**Isobutyrylcarnitine**

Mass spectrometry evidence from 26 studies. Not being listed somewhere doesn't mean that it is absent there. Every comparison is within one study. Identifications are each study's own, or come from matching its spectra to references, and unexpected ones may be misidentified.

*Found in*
• blood plasma (Homo sapiens) [3 studies]
• intestinal contents (Larimichthys crocea) [2 studies]
• blood serum (Mus musculus) [2 studies]
• heart (Mus musculus) [2 studies]
• milk (Bos grunniens) [1 study]
• milk (Bos taurus) [1 study]
• mammary epithelial cells (Bos taurus) [1 study]
• milk (Bubalus bubalis) [1 study]
• milk (Camelus bactrianus) [1 study]
• blood serum (Canis lupus familiaris) [1 study]
• milk (Capra hircus) [1 study]
• brain (Eleutheronema tetradactylum) [1 study]
• milk (Equus asinus) [1 study]
• milk (Equus caballus) [1 study]
• HEK293 cells (Homo sapiens) [1 study]
• feces (Homo sapiens) [1 study]
• urine (Homo sapiens) [1 study]
• stomach (Homo sapiens) [1 study]
• blood serum (Homo sapiens) [1 study]
• bronchial epithelial lining fluid (Homo sapiens) [1 study]
• sputum (Homo sapiens) [1 study]
• milk (Homo sapiens) [1 study]
• bone marrow mesenchymal stromal cells (Mus musculus) [1 study]
• colon (Mus musculus) [1 study]
• cecal contents (Mus musculus) [1 study]
• liver (Mus musculus) [1 study]
• left ventricle (Mus musculus) [1 study]
• blood plasma (Mus musculus) [1 study]
• milk (Ovis aries) [1 study]
• blood plasma (Rattus norvegicus) [1 study]
• milk (Sus scrofa) [1 study]

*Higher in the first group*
• complete medium vs medium lacking all essential amino acids (6 h) — primary mammary epithelial cells of dairy cows expanded in culture — 1.6-fold (n=6)

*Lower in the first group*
• monocrotaline-induced PAH vs solvent control — blood plasma of rats — 1.8-fold (n=6)
• hepatocellular carcinoma vs healthy — human blood serum — 2-fold (n=4)
• ERRα knockout vs wild type — hearts of 15-week-old male FVB mice — 1.7-fold (n=8)
• ErbB2 knock-in plus ERRα knockout vs wild type — hearts of 15-week-old male FVB mice — 5.8-fold (n=8)
• Malus hupehensis leaf extract (1.68 g/kg, 10 days) vs saline, both with carbon tetrachloride-induced liver injury — liver of male C57BL/6J mice — 1.9-fold (n=7)